Oat groat primary metabolites at 250 versus 0 kg N/ha, ADAS Rosemaund 2014

At a 2014 field trial in Herefordshire, four winter oat cultivars received either no nitrogen or 250 kg N/ha of ammonium nitrate, split over three spring applications, on soil with little residual nitrogen. Harvested groats from the four cultivars were pooled for each rate. Polar metabolites were compared by GC-MS after derivatisation.

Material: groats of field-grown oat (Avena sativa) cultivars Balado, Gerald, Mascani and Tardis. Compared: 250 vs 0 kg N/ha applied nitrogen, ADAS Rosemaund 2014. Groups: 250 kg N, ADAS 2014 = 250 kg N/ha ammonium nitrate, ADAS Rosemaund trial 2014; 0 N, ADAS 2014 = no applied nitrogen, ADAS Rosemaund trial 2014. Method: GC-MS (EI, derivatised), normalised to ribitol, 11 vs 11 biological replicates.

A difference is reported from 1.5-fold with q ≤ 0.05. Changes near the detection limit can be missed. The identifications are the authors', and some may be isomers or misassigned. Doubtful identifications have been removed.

Of 43 compounds tested, 7 were higher and 4 lower in “250 kg N, ADAS 2014” than in “0 N, ADAS 2014”.

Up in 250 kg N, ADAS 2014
molecule,fold_change,q
Tryptophan,5.2-fold,5e-10
Asparagine,2.8-fold,4e-06
Glutamic acid,2.1-fold,3e-05
Allantoin,2.1-fold,2e-07
Proline,1.7-fold,0.0003
Aspartic acid,1.6-fold,0.0001
Sucrose,1.5-fold,0.0009

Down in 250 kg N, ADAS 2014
molecule,fold_change,q
Galactosylglycerol,2-fold,2e-06
Galactose,1.9-fold,4e-05
Glyceric acid,1.8-fold,4e-05
Glycerol,1.5-fold,0.006

The compounds that increase are mostly nitrogen-rich: tryptophan, asparagine, glutamate, aspartate, proline and the ureide allantoin. Those that decrease are carbon-based compounds without nitrogen, such as galactose, galactosylglycerol, glyceric acid and glycerol.